**Polar metabolites in root exudates of field-grown Ranunculus acris (GC-MS)**

Meadow buttercup (Ranunculus acris), a common grassland forb, was grown for about three months in plots within German meadows and pastures. Whole plants were then excavated, and their roots were washed and soaked in water for two hours to collect exudates. The dried exudates were derivatized and analysed by untargeted gas chromatography–mass spectrometry, with compounds found in blanks removed.

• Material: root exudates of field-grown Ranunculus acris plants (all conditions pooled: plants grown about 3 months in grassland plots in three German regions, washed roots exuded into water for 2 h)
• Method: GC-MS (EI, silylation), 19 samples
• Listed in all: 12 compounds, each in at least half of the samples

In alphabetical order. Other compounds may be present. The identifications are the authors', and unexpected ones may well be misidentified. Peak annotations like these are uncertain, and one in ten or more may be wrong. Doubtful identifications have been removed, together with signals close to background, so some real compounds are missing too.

metabolite	found in
Adenine	12/19
Adenosine	12/19
beta-Alanine	10/19
Digalactosylglycerol	15/19
GABA	14/19
Gluconic acid	19/19
Melibiose	14/19
Pinitol	15/19
Rhamnose	19/19
scyllo-Inositol	17/19
Shikimic acid	16/19
Xylitol	12/19

Most compounds detected are primary metabolites. They include sugars and sugar alcohols (melibiose, rhamnose, xylitol, pinitol, scyllo-inositol), the non-protein amino acids GABA and beta-alanine, gluconic acid, and the purines adenine and adenosine. Because roots were taken from field soil without sterilization, microbes on the root surface may add to the exudate signal.